# TG 18:3_36:3

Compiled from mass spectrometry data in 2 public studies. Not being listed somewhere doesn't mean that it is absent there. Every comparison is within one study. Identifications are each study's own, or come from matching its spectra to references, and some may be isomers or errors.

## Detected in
blood serum (Homo sapiens) — 1 study
blood plasma (Homo sapiens) — 1 study

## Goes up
EDTA blood plasma of adults; 6 months after COVID-19 hospitalization vs healthy controls: 1.6× (n=28)